# PG 16:1_16:1

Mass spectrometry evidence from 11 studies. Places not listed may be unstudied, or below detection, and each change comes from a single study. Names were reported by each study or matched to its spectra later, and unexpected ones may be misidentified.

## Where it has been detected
- root (Brassica rapa) | 1 study
- whole adult (Drosophila melanogaster) | 1 study
- cultured cells (Emiliania huxleyi) | 1 study
- cultured cells (Emiliania huxleyi with Emiliania huxleyi virus) | 1 study
- cultured cells (Escherichia coli) | 1 study
- HEK293T cells (Homo sapiens) | 1 study
- alveolar macrophages (Mus musculus) | 1 study
- cultured cells (Mycobacterium smegmatis) | 1 study
- cultured cells (Mycolicibacterium smegmatis) | 1 study
- cultured cells (Pseudomonas aeruginosa) | 1 study

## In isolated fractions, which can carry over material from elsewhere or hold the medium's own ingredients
- flight muscle, mitochondria (Drosophila melanogaster) | 1 study
- cultured cells, extracellular vesicles (Shewanella oneidensis) | 1 study